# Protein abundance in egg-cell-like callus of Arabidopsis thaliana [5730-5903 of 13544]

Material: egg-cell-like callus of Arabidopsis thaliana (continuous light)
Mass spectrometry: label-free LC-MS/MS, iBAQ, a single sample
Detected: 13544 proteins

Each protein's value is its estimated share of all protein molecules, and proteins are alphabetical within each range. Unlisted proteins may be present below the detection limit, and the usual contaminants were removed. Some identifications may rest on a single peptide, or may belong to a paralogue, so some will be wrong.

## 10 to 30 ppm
4CLL9 (4-coumarate--CoA ligase-like 9)
ACC2 (Acetyl-CoA carboxylase 2)
AHK4 (Histidine kinase 4)
AHL7 (AT-hook motif nuclear-localized protein 7)
AHP5 (Histidine-containing phosphotransfer protein 5)
ALB4 (ALBINO3-like protein 1, chloroplastic)
ALDH2B7 (Aldehyde dehydrogenase family 2 member B7, mitochondrial)
ALG9 (Alpha-1,2-mannosyltransferase ALG9)
AMSH3 (AMSH-like ubiquitin thioesterase 3)
AMY3 (Alpha-amylase 3, chloroplastic)
APUM3 (Pumilio homolog 3)
ARF7 (Auxin response factor 7)
ASB1 (Anthranilate synthase beta subunit 1, chloroplastic)
At1g01630 (Putative polyphosphoinositide binding protein)
At1g01725 (Uncharacterized protein)
At1g01920 (SET domain-containing protein)
At1g04200 (Dymeclin)
At1g04420 (Aldo/keto reducatase family protein)
At1g10865 (Cytochrome C oxidase assembly factor)
At1g17640 (RRM domain-containing protein)
At1g18660 ((thale cress) hypothetical protein)
At1g20970 (Calponin-like domain protein)
AT1G24560
At1g30440 (BTB/POZ domain-containing protein At1g30440)
At1g31830 (Probable polyamine transporter At1g31830)
At1g50620 (PHD-type domain-containing protein)
At1g61670 (Lung seven transmembrane receptor family protein)
At1g62210 ((thale cress) hypothetical protein)
At1g62600 (Flavin-containing monooxygenase FMO GS-OX-like 4)
At1g64385 (At1g64385)
At1g68070 (RING-type E3 ubiquitin transferase)
At1g75170 (Sec14p-like phosphatidylinositol transfer family protein)
At1g78140 (Uncharacterized methyltransferase At1g78140, chloroplastic)
At2g02160 (Zinc finger CCCH domain-containing protein 17)
At2g06010 (AT2G06010 protein)
At2g19340 (Uncharacterized protein At2g19340)
At2g24310 (TPRXL)
At2g24395 (Uncharacterized protein)
At2g30695 (peptidylprolyl isomerase)
At2g30710 (Expressed protein)
At2g34050 (ATP synthase mitochondrial F1 complex assembly factor 1)
At2g41020 (Polyglutamine-binding protein 1)
At2g44200 (At2g44200/F6E13.34)
At2g44760 (Dihydroorotate dehydrogenase (DUF3598))
At2g44870 (Expressed protein)
At3g03010 (peptidyl-tRNA hydrolase)
At3g03120 (ADP-ribosylation factor)
At3g03560 (Uncharacterized protein)
At3g03940 (Putative casein kinase)
At3g07790 ((thale cress) hypothetical protein)
At3g09850 (G-patch domain-containing protein)
At3g10020 (Plant/protein)
At3g16200 (DNA-directed RNA polymerase subunit beta)
At3g17365 (S-adenosyl-L-methionine-dependent methyltransferases superfamily protein)
At3g19310 (MAP3K protein kinase-like protein)
At3g24360 (3-hydroxyisobutyryl-CoA hydrolase-like protein 4, mitochondrial)
At3g27230 (At3g27230)
At3g28670 (At3g28670)
At3g45830 (DEUBAD domain-containing protein)
At3g46920 (Kinase superfamily with octicosapeptide/Phox/Bem1p domain-containing protein)
At3g55160 ((thale cress) hypothetical protein)
At3g56510 (RRM domain-containing protein)
At3g61480 (Quinoprotein amine dehydrogenase, beta chain-like RIC1-like guanyl-nucleotide exchange factor)
At3g63390 (Uncharacterized protein At3g63390)
At4g01180 (XH/XS domain-containing protein)
At4g10110 (At4g10100)
At4g13860 (RNA-binding (RRM/RBD/RNP motifs) family protein)
At4g14310 (KIN14B-interacting protein At4g14310)
At4g14342 (Uncharacterized protein At4g14342)
At4g15420 (Ubiquitin fusion degradation UFD1 family protein)
AT4G16200
At4g22300 (Probable carboxylesterase SOBER1-like)
At4g24200 (Transcription elongation factor (TFIIS) family protein)
At4g32940 (Vacuolar-processing enzyme gamma-isozyme)
At4g38660 (Thaumatin-like protein)
At5g06220 (Uncharacterized protein At5g06220)
At5g07960 (Protein Asterix)
At5g09960 ((thale cress) hypothetical protein)
At5g10050 (3-oxoacyl-[acyl-carrier-protein] reductase)
At5g14140 ((thale cress) hypothetical protein)
At5g14910 (AT5g14910/F2G14_30)
At5g15750 (U3 small nucleolar ribonucleoprotein protein IMP3)
AT5G17270
At5g18590 (Acyl-CoA-binding domain-containing protein)
At5g18850 (Low-density receptor-like protein)
At5g19151 (Uncharacterized protein)
At5g27820 ((thale cress) hypothetical protein)
AT5G40660
At5g43720 (rRNA-processing protein EFG1)
At5g57610 (Protein kinase domain-containing protein)
At5g58020 ((thale cress) hypothetical protein)
At5g58330 (Malate dehydrogenase [NADP], chloroplastic)
At5g58800 (Probable NAD(P)H dehydrogenase (quinone) FQR1-like 3)
ATJ16 (Chaperone protein dnaJ 16)
AZG1 (Adenine/guanine permease AZG1)
BHLH3 (Transcription factor bHLH3)
BPM5 (BTB/POZ and MATH domain-containing protein 5)
BRI1 (Protein BRASSINOSTEROID INSENSITIVE 1)
BSK3 (Serine/threonine-protein kinase BSK3)
CBSX1 (CBS domain-containing protein CBSX1, chloroplastic)
CDKF-1 (Cyclin-dependent kinase F-1)
CESA3 (Cellulose synthase A catalytic subunit 3 [UDP-forming])
ChiC (Class V chitinase)
CHIP (E3 ubiquitin-protein ligase CHIP)
CID10 (Polyadenylate-binding protein-interacting protein 10)
CKB3 (Casein kinase II subunit beta-3)
CLPF (Clp protease adapter protein ClpF, chloroplastic)
CRY1 (Cryptochrome-1)
CSTF64 (Cleavage stimulating factor 64)
CXE12 (Probable carboxylesterase 12)
CYCT1-4 (Cyclin-T1-4)
CYP28 (Peptidyl-prolyl cis-trans isomerase CYP28, chloroplastic)
CYP81D8
DALL4 (Phospholipase A1-Igamma1, chloroplastic)
DEGP2 (Protease Do-like 2, chloroplastic)
DER2.1 (Derlin-2.1)
DMS3 (Protein DEFECTIVE IN MERISTEM SILENCING 3)
DPBF3 (ABSCISIC ACID-INSENSITIVE 5-like protein 2)
EAP3 (Protein ENDOPLASMIC RETICULUM-ARRESTED PEN3)
ESP4
EXPA13 (Expansin-A13)
F3H (Naringenin,2-oxoglutarate 3-dioxygenase)
FPP1 (Filament-like plant protein 1)
FTCD-L (Formiminotransferase cyclodeaminase-like protein)
FTSH9 (ATP-dependent zinc metalloprotease FTSH 9, chloroplastic)
GSTU24 (Glutathione S-transferase U24)
GUX3 (Putative UDP-glucuronate:xylan alpha-glucuronosyltransferase 3)
HDA9 (Histone deacetylase 9)
HIRA (Protein HIRA)
HSL1 (Receptor-like protein kinase HSL1)
LCKB2 (Sphingoid long-chain bases kinase 2, mitochondrial)
LCY1 (Lycopene beta cyclase, chloroplastic)
LON3 (Lon protease homolog 3, mitochondrial)
MPK9 (Mitogen-activated protein kinase 9)
NAGLU (Alpha-N-acetylglucosaminidase)
NUDT25 (Nudix hydrolase 25)
OSCA1.2 (Hyperosmolality-gated Ca2+ permeable channel 1.2)
PAGR (Protein PECTIC ARABINOGALACTAN SYNTHESIS-RELATED)
PAH2 (Phosphatidate phosphatase PAH2)
PAT14 (Probable protein S-acyltransferase 14)
PDAT1 (Phospholipid:diacylglycerol acyltransferase 1)
PIRL1 (Plant intracellular Ras-group-related LRR protein 1)
PLMT (Phosphatidyl-N-methylethanolamine N-methyltransferase)
PREP2 (Presequence protease 2, chloroplastic/mitochondrial)
RAF24 (RAF-like serine/threonine-protein kinase 24)
RGLG1 (E3 ubiquitin-protein ligase RGLG1)
RLF (Cytochrome b5 domain-containing protein RLF)
RPL4 (Large ribosomal subunit protein uL4c)
RPS16-1 (Small ribosomal subunit protein bS16cy)
SCL28 (Serine/arginine-rich SC35-like splicing factor SCL28)
SCL3 (Scarecrow-like protein 3)
SKI3 (Tetratricopeptide repeat protein SKI3)
SLK1 (Probable transcriptional regulator SLK1)
SPP (Stromal processing peptidase, chloroplastic)
SRF7 (Protein STRUBBELIG-RECEPTOR FAMILY 7)
SRFR1 (Suppressor of RPS4-RLD 1)
SRM1 (Transcription factor SRM1)
SS4 (Probable starch synthase 4, chloroplastic/amyloplastic)
SZE1 (Serine/threonine-protein kinase SZE1)
TFB2 (General transcription and DNA repair factor IIH subunit TFB2)
TGA2 (Transcription factor TGA2)
THO1 (THO complex subunit 1)
TIC55 (Protein TIC 55, chloroplastic)
TIM17-3 (Mitochondrial import inner membrane translocase subunit TIM17-3)
TL29 (Thylakoid lumenal 29 kDa protein, chloroplastic)
TMK1 (Receptor protein kinase TMK1)
TON1B (Protein TONNEAU 1b)
TPC1 (Two pore calcium channel protein 1)
UEV1A (Ubiquitin-conjugating enzyme E2 variant 1A)
UGD3 (UDP-glucose 6-dehydrogenase 3)
UGT71C2 (UDP-glycosyltransferase 71C2)
VPS37-1 (Vacuolar protein-sorting-associated protein 37 homolog 1)
XI-2 (Myosin-6)
XPD (General transcription and DNA repair factor IIH helicase subunit XPD)